Palmitoylethanolamide

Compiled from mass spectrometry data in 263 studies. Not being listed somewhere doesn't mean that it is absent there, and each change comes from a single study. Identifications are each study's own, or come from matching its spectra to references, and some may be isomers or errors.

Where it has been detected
feces (Mus musculus)	33 studies
blood plasma (Homo sapiens)	20 studies
feces (Homo sapiens)	20 studies
blood serum (Mus musculus)	18 studies
blood serum (Homo sapiens)	12 studies
liver (Mus musculus)	12 studies
cecal contents (Mus musculus)	7 studies
colon contents (Mus musculus)	7 studies
blood plasma (Mus musculus)	5 studies
brain (Mus musculus)	5 studies
blood serum (Rattus norvegicus)	5 studies
blood serum (Bos taurus)	4 studies
cecal contents (Gallus gallus)	4 studies
colon (Mus musculus)	4 studies
heart (Mus musculus)	4 studies
feces (Rattus norvegicus)	4 studies
saliva (Homo sapiens)	3 studies
cecal contents (Rattus norvegicus)	3 studies
blood plasma (Bos taurus)	2 studies
rectal contents (Bos taurus)	2 studies
rumen fluid (Bos taurus)	2 studies
intestinal contents (Larimichthys crocea)	2 studies
hippocampus (Mus musculus)	2 studies
skeletal muscle (Mus musculus)	2 studies
gastrocnemius muscle (Mus musculus)	2 studies
cerebral cortex (Mus musculus)	2 studies
quadriceps muscle (Mus musculus)	2 studies
liver (Oncorhynchus mykiss)	2 studies
grain (Oryza sativa)	2 studies
liver (Rattus norvegicus)	2 studies
blood plasma (Sus scrofa)	2 studies
blood serum (Sus scrofa)	2 studies
skin (Ahaetulla prasina)	1 study
seed (Amaranthus caudatus)	1 study
seed (Amaranthus cruentus)	1 study
seed (Amaranthus hypochondriacus)	1 study
jejunal contents (Anas platyrhynchos)	1 study
skin (Anas platyrhynchos)	1 study
feces (Andrias davidianus)	1 study
liver (Aquarana catesbeiana)	1 study
lung (Bos grunniens)	1 study
liver (Bos grunniens)	1 study
feces (Bos taurus)	1 study
liver (Capra hircus)	1 study
blood serum (Capra hircus)	1 study
ovary (Capra hircus)	1 study
uterus (Capra hircus)	1 study
antler tip mesenchyme (Cervus nippon)	1 study
intestinal contents (Cyprinus carpio)	1 study
intestine (Danio rerio)	1 study
liver (Eleutheronema tetradactylum)	1 study
intestine (Eleutheronema tetradactylum)	1 study
jejunal contents (Gallus gallus)	1 study
subcutaneous adipose tissue (Gallus gallus domesticus)	1 study
HEK293 cells (Homo sapiens)	1 study
nasal cavity (Homo sapiens)	1 study
liver (Homo sapiens)	1 study
colorectal tumor (Homo sapiens)	1 study
bronchoalveolar lavage fluid (Homo sapiens with Mycoplasma pneumoniae)	1 study
seminal plasma (Homo sapiens)	1 study
HCT116 cells (Homo sapiens)	1 study
colostrum (Homo sapiens)	1 study
diabetic foot ulcer (Homo sapiens with Staphylococcus aureus)	1 study
adipose tissue (Homo sapiens)	1 study
biliary organoids (Homo sapiens)	1 study
corneal epithelial cells (Homo sapiens)	1 study
corneal epithelial cells (Homo sapiens with Panax notoginseng)	1 study
breast (Homo sapiens)	1 study
bronchial epithelial lining fluid (Homo sapiens)	1 study
Ramos cells (Homo sapiens)	1 study
skin (Homo sapiens)	1 study
patient-derived xenograft tumor (Homo sapiens with Mus musculus)	1 study
breast tumor (Homo sapiens)	1 study
meconium (Homo sapiens)	1 study
uterine fluid (Homo sapiens)	1 study
MCF-7 cells (Homo sapiens)	1 study
MDA-MB-231 cells (Homo sapiens)	1 study
activated T cells (Homo sapiens)	1 study
glioblastoma xenograft (Homo sapiens with Mus musculus)	1 study
nasal mucus (Homo sapiens)	1 study
OVCAR-8 cells (Homo sapiens)	1 study
pancreas (Homo sapiens)	1 study
Panc 10.05 cells (Homo sapiens)	1 study
synovial fluid (Homo sapiens)	1 study
seed (Medicago truncatula)	1 study
intestinal contents (Micropterus salmoides)	1 study
lung (Mus musculus)	1 study
chondrocytes (Mus musculus)	1 study
duodenal contents (Mus musculus)	1 study
jejunal contents (Mus musculus)	1 study
ileal contents (Mus musculus)	1 study
feces (Mus musculus with Romboutsia ilealis)	1 study
sperm (Mus musculus)	1 study
tumor-associated macrophages (Mus musculus)	1 study
femur (Mus musculus)	1 study
group 2 innate lymphoid cells (Mus musculus)	1 study
hepatocellular carcinoma (Mus musculus)	1 study
medial prefrontal cortex (Mus musculus)	1 study
feces (Mus musculus with Limosilactobacillus fermentum)	1 study
4T1 tumor (Mus musculus)	1 study
MSIE cells (Mus musculus)	1 study
feces (Mus musculus with Saccharomyces boulardii)	1 study
C2C12 cells (Mus musculus)	1 study
intestine (Mus musculus)	1 study
liver tumor (Mus musculus)	1 study
colorectal tumor (Mus musculus)	1 study
subcutaneous adipose tissue (Mus musculus)	1 study
gut contents (Mus musculus)	1 study
kidney (Mus musculus)	1 study
lens (Mus musculus)	1 study
lens fiber cells (Mus musculus)	1 study
epididymal white adipose tissue (Mus musculus)	1 study
visceral white adipose tissue (Mus musculus)	1 study
prostate (Mus musculus)	1 study
placenta (Mus musculus)	1 study
fetal serum (Mus musculus)	1 study
embryonic fibroblasts (Mus musculus)	1 study
striatum (Mus musculus)	1 study
articular cartilage (Mus musculus)	1 study
bone marrow monocytes (Mus musculus)	1 study
longissimus dorsi muscle (Oryctolagus cuniculus)	1 study
abdominal aorta (Oryctolagus cuniculus)	1 study
longissimus dorsi muscle (Ovis aries)	1 study
esophagus (Rattus norvegicus)	1 study
brain (Rattus norvegicus)	1 study
cervix (Sus scrofa)	1 study
colon contents (Sus scrofa)	1 study
jejunum (Sus scrofa)	1 study
abdominal subcutaneous adipose tissue (Sus scrofa)	1 study
perivascular adipose tissue (Sus scrofa)	1 study
bone marrow adipose tissue (Sus scrofa)	1 study
mesenteric adipose tissue (Sus scrofa)	1 study
epicardial adipose tissue (Sus scrofa)	1 study
omental adipose tissue (Sus scrofa)	1 study
subcutaneous adipose tissue (Sus scrofa)	1 study
intermuscular adipose tissue (Sus scrofa)	1 study
mammary adipose tissue (Sus scrofa)	1 study
pericardial adipose tissue (Sus scrofa)	1 study
perirenal adipose tissue (Sus scrofa)	1 study
retroperitoneal adipose tissue (Sus scrofa)	1 study
spleen-associated adipose tissue (Sus scrofa)	1 study
heart (Sus scrofa)	1 study
facial skin (microbial community with Mus musculus)	1 study
rhizosphere soil (microbial community with Solanum lycopersicum)	1 study
rhizosphere soil (microbial community with Solanum lycopersicum with Ralstonia solanacearum)	1 study
supragingival dental plaque (microbial community with Homo sapiens)	1 study

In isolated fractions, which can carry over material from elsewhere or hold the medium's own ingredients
urine, extracellular vesicles (Homo sapiens)	1 study

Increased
human T cells expanded in culture from peripheral blood mononuclear cells after anti-CD3/CD28 activation | 10 mM lactic acid vs control medium (12 days) | 1.8-fold (n=4)
brain of rats | middle cerebral artery occlusion stroke vs sham surgery | 30-fold (n=6)
brain tissue (cortex, hippocampus and thalamus) of male C57BL/6J mice | stroke ipsilateral vs sham, 1 day | 2.7-fold (n=6)
mid-brain segment including basal ganglia of C57BL/6 mice | postnatal day 56 vs postnatal day 21, vehicle-treated | 2.3-fold (n=6)
cecal contents of mice | intestinal Muc2 knockout vs wild type, both with cerulein-induced acute pancreatitis | 1.9-fold (n=5)
colon tissue of male C57BL/6 mice | DSS-induced colitis vs healthy control | 1.9-fold (n=6)
colonic feces of mice | L-NAME/high-salt hypertension vs normal control | 2-fold (n=6)
liver of mice | high-fat diet vs control diet (17 weeks), Klb floxed mice | 11-fold (n=6)
dorsolateral prostate lobes of 24-week-old FVB mice | Hi-MYC vs wild type, both on control diet | 2.5-fold (n=6)
dorsolateral prostate lobes of 24-week-old FVB mice | Hi-MYC vs wild type, both on high-fat diet | 2.4-fold (n=6)
skin biopsies from the lower leg of older human adults | acute wound edge day 7 vs unwounded skin | 5.3-fold (n=13)
skin biopsies from the lower leg of older human adults | acute wound edge day 7 vs day 1 | 6.2-fold (n=13)
skin biopsies from the lower leg of older human adults | chronic venous ulcer edge vs unwounded skin | 2.6-fold (n=9)

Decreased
serum of Sprague-Dawley rats | podophyllotoxin (20 mg/kg/day) vs control | 2.4-fold (n=7)
colonic contents of mice | antibiotic cocktail vs none, both with EPA | 1.9-fold (n=6)
colonic contents of mice | vancomycin vs none, both with DHA | 1.9-fold (n=6)
human corneal epithelial cells | blue-light exposure vs control | 2.4-fold (n=6)
feces of mice | antibiotic treatment vs none, both PRV-infected (2 dpi) | 2-fold (n=4)
feces of female C57BL/6J mice | antibiotic treatment vs untreated | 3.2-fold (n=8)
saliva of human college students | dental caries vs caries-free | 2-fold (n=100)